# Metabolites identified in roots of Brassica rapa var. perviridis seedlings by LC-MS

Seedlings of the leafy green Brassica rapa var. perviridis were grown in nutrient solution and their roots were profiled by untargeted reverse-phase LC-MS/MS. The list covers roots from four conditions: untreated, the sulfonylurea herbicide nicosulfuron, 2,3-dihydroxybenzoic acid, or both, each for 24 h. Nicosulfuron blocks acetolactate synthase, the first enzyme of branched-chain amino acid synthesis. 2,3-Dihydroxybenzoic acid is a catechol made by root-associated Pseudomonas that the study links to relief of herbicide stress.

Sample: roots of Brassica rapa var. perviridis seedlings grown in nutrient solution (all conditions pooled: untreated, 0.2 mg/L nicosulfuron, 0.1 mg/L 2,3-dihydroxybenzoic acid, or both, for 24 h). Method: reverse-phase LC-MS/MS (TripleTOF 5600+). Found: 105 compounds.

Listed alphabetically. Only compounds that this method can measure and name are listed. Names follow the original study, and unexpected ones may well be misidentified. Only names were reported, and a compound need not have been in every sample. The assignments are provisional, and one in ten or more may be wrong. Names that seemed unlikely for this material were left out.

1-Methoxyindole-3-carbaldehyde; 1-Methyladenosine; 3-O-Feruloylquinic acid; 3-O-p-Coumaroylquinic acid; 4-Hydroxyacetophenone; 4-Methoxyglucobrassicin; 4-Methoxyindole-3-carbaldehyde; 9,12,13-TriHOME; 9-HOTrE; 9-HpODE; 9-OxoODE; Allantoic acid; Aminoisobutyric acid; Arginine; Ascorbic acid; Aspartic acid.
Caffeic acid; Chlorogenic acid; Citric acid; Coniferyl aldehyde; Coumaroylquinic acid; Cryptochlorogenic acid; Feruloylputrescine; Galactose; Glucoalyssin; Glucobarbarin; Glucoberteroin; Glucoerucin; Gluconapin; Glutamic acid; Glutamine; Glutathione.
Glutathione disulfide; Guanosine; Indole-3-acetonitrile; Indole-3-carboxaldehyde; Inosine; Isoleucine; Isopentenyladenine-9-N-glucoside; Isovanillic acid; Kynurenic acid; Leucine; LPC 14:0; LPC 16:0; LPC 16:1; LPC 16:2; LPC 18:1; LPC 18:2.
LPC 18:3; LPE 14:0; LPE 16:0; LPE 16:1; LPE 16:2; LPE 18:0; LPE 18:1; LPE 18:2; LPE 18:3; Luteolin 4'-O-glucoside; Lysine; Malic acid; Methionine; Methoxycinnamic acid; N-Acetylglutamic acid; N-Acetylproline.
N8-Acetylspermidine; NAD+; Neoglucobrassicin; Nicotinic acid; PA 16:0_16:1; PA 16:0_18:1; PA 16:0_18:3; PA 16:2_18:3; PA 16:3_18:3; PA 18:0_18:2; PA 18:2_18:2; PA 18:3_18:3; Pantothenic acid; PC 18:3_18:3; PE 16:0_18:3; PE 16:2_18:3.
PE 18:3_18:3; Pentadecanoic acid; PG 16:0_16:1; PG 16:0_18:2; PG 16:0_18:3; PG 16:1_16:1; PG 18:2_18:3; PG 18:3_18:3; Phenylalanine; Phosphocholine; Pipecolic acid; Proline; Riboflavin; Salicylic acid; Spermidine; Stearic acid.
Succinic acid; Sucrose; Threonine; Tryptophan; Tyrosine; Uric acid; Uridine; Valine; Zeatin-9-glucoside.

Glucosinolates, the defence compounds typical of the cabbage family, appear in both indolic forms (4-methoxyglucobrassicin, neoglucobrassicin) and aliphatic forms (gluconapin, glucoerucin, glucoberteroin, glucoalyssin). Other detected compounds include phenylpropanoids such as chlorogenic acid and other hydroxycinnamoylquinic acids, and linoleate- and linolenate-derived oxylipins (9-HpODE, 9-OxoODE, 9-HOTrE, 9,12,13-TriHOME). The lipids are mainly lysophospholipids, phosphatidic acids and phosphatidylglycerols. The study reports no amounts, so the list says nothing about relative abundance.